Cholesterol and cardiolipin species in CHO-S suspension cells

CHO-S is a Chinese hamster ovary lineage adapted to suspension growth and widely used for recombinant protein production. Parental CHO-S cells were cultured with 8 mM glutamine and harvested in mid-exponential phase. Their cholesterol and cardiolipins were measured by reversed-phase LC-MS after lipid extraction.

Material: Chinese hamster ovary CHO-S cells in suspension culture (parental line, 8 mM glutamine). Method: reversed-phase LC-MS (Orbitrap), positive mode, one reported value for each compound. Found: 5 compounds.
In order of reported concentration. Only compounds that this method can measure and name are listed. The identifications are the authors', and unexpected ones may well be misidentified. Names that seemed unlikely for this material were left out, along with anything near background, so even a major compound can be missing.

• Cholesterol
• CL 70:4
• CL 72:4
• CL 68:4
• CL 68:3

Because the assay was restricted to cholesterol and cardiolipin, the list should not be read as a general lipid profile. Among cardiolipins, the 70- and 72-carbon species with four double bonds rank above the 68-carbon ones.